## Lipids of intermuscular adipose tissue from wild-type Wuzhishan pigs

Intermuscular fat lies between skeletal muscles, and here it was taken from adult female wild-type Wuzhishan minipigs after a 24-hour fast. These pigs were controls in a study of the combined loss of apolipoprotein E and the LDL receptor. Lipids were measured by C30 reversed-phase LC-MS in positive ion mode.

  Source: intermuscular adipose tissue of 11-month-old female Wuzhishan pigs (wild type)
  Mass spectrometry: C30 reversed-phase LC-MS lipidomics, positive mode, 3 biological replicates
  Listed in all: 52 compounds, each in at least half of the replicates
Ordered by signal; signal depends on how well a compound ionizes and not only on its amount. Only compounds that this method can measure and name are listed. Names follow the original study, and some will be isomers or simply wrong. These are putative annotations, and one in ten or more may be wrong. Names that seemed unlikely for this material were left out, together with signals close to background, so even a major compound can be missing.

1. TG 16:1_18:1_18:1
2. TG 16:0_18:1_18:1
3. TG 18:2_18:2_18:2
4. TG 18:1_18:2_18:2
5. TG 18:0_18:2_18:2
6. TG 16:1_16:1_18:1
7. TG 16:1_16:1_18:0
8. TG 18:2_18:2_18:3
9. PC 18:0_18:2
10. TG 18:2_18:2_20:1
11. TG 16:0_16:1_16:1
12. TG 17:1_18:1_18:1
13. TG 17:1_18:1_18:2
14. TG 16:0_16:0_18:1
15. TG 17:0_18:1_18:1
16. DG 18:1_18:2
17. SM 18:1;O2/16:0
18. DG 16:0_18:0
19. DG 18:2_18:2
20. SM 18:1;O2/18:0
21. PE P-18:0_20:4
22. SM 18:1;O2/20:0
23. DG 16:0_16:0
24. DG 18:0_18:0
25. PI 18:0_20:4
26. Cer 18:1;O2/16:0
27. GlcCer 18:1;O2/22:0
28. Sphinganine
29. LPG 16:0
30. Cer 18:1;O2/22:0
31. PE P-18:0/22:4
32. PS 18:0_20:4
33. Cer 18:1;O2/18:0
34. TG 16:0_16:0_17:0
35. PC 14:0_18:2
36. LPE 20:4
37. LPC 18:1
38. Cer 18:1;O2/23:0
39. Palmitoylethanolamide
40. LPC 20:4
41. LPE 22:4
42. LPC 16:1
43. CAR 14:0
44. LPG 18:0
45. LPC 18:3
46. CAR 16:1
47. CAR 2:0
48. CAR 14:1
49. LPC P-18:1
50. LPS 18:1 [seen in 2 of 3]
51. 2-Methylbutyrylcarnitine
52. LPC 20:5

Stored triacylglycerols with palmitoleic, oleic and linoleic chains lead the list, and SM 18:1;O2/16:0 is among the more intense sphingolipids. Because this depot is dissected from among muscle, small amounts of muscle membrane lipids may be included.